# Metabolites detected in anaerobic cultures of mouse cecal microbiota

Cecal luminal contents from young female C57BL/6J mice were grown anaerobically for up to a week in a rich gut microbiota medium, with or without the plasticizer diethylhexyl phthalate (DEHP). Culture extracts were profiled by untargeted reverse-phase LC-MS/MS in positive ion mode. This page lists the compounds identified across all cultures together, regardless of treatment or sampling day. DEHP is a widely used plasticizer that is suspected of disturbing gut bacteria and their metabolic products.

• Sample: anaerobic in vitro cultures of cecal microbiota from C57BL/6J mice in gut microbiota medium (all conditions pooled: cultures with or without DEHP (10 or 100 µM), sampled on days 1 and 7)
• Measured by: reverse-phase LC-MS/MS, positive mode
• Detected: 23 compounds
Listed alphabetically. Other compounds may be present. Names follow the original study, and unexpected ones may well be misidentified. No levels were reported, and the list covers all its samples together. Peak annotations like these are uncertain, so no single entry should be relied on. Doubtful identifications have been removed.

• Betaine
• Carnitine
• Choline
• Deoxycarnitine
• Equol
• Hypoxanthine
• Imidazolepropionic acid
• Indole
• Indole-3-acetic acid
• Indole-3-carboxylic acid
• Indole-3-propionic acid
• Indole-3-pyruvic acid
• Isatin
• Lumichrome
• N-Acetylputrescine
• N1-Acetylspermidine
• Nicotinamide
• Phenethylamine
• Phenylacetic acid
• Riboflavin
• Serotonin
• Tryptamine
• Tryptophan

Much of the list is tryptophan and its bacterial breakdown products, including indole, tryptamine, and indole-3-acetic, -propionic and -pyruvic acids, which fits the known capacity of gut anaerobes to convert tryptophan. Riboflavin appears together with lumichrome, a product of its degradation. Some compounds, such as serotonin, may have come from the host material in the inoculum rather than from the bacteria.